**2-Methylguanosine**

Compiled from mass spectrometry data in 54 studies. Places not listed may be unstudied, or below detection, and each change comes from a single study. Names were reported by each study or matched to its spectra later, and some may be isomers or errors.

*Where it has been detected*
  urine (Homo sapiens) [8 studies]
  blood plasma (Homo sapiens) [4 studies]
  blood plasma (Bos taurus) [2 studies]
  feces (Bos taurus) [2 studies]
  HEK293 cells (Homo sapiens) [2 studies]
  liver (Mus musculus) [2 studies]
  blood serum (Sus scrofa) [2 studies]
  skin (Ahaetulla prasina) [1 study]
  polyp (Aurelia coerulea) [1 study]
  polyp (Aurelia coerulea with Bacillus paramycoides) [1 study]
  coelomic fluid (Azumapecten farreri) [1 study]
  ovary (Capra hircus) [1 study]
  uterus (Capra hircus) [1 study]
  cecal contents (Gallus gallus) [1 study]
  erythroblasts (Homo sapiens) [1 study]
  NCI-H2452 cells (Homo sapiens) [1 study]
  colostrum (Homo sapiens) [1 study]
  THLE-2 cells (Homo sapiens) [1 study]
  colon (Homo sapiens) [1 study]
  corneal epithelial cells (Homo sapiens) [1 study]
  corneal epithelial cells (Homo sapiens with Panax notoginseng) [1 study]
  bronchial epithelial lining fluid (Homo sapiens) [1 study]
  sputum (Homo sapiens) [1 study]
  PC-3M cells (Homo sapiens) [1 study]
  skin (Homo sapiens) [1 study]
  blood serum (Homo sapiens) [1 study]
  Panc 10.05 cells (Homo sapiens) [1 study]
  lung (Mus musculus) [1 study]
  bone marrow-derived dendritic cells (Mus musculus) [1 study]
  blood plasma (Mus musculus) [1 study]
  colon (Mus musculus) [1 study]
  blood serum (Mus musculus) [1 study]
  4T1 tumor (Mus musculus) [1 study]
  abdominal aorta (Oryctolagus cuniculus) [1 study]
  blood serum (Ovis aries) [1 study]
  urine (Rattus norvegicus) [1 study]
  blood plasma (Sus scrofa) [1 study]
  cervix (Sus scrofa) [1 study]
  feces (Taeniopygia guttata) [1 study]
  mycelium (Verticillium dahliae) [1 study]

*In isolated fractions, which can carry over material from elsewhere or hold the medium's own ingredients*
  urine, extracellular vesicles (Homo sapiens) [1 study]
  gastric cancer organoids, culture medium (Homo sapiens) [1 study]

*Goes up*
  0.2 µM DZNep (4 days) vs DMSO, in human erythroblasts differentiated in culture from cord blood CD34+ cells: 4.2× (n=3)

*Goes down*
  postnatal day 56 vs postnatal day 21, vehicle-treated, in liver of C57BL/6 mice: 2× (n=6)
  co-culture with Bacillus SG15 vs seawater, 32 days, in polyps of the moon jellyfish Aurelia coerulea: 3× (n=6)

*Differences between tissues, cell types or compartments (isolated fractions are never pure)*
  striatum vs cortex, saline controls, in Rattus norvegicus: 2.8× higher (n=5)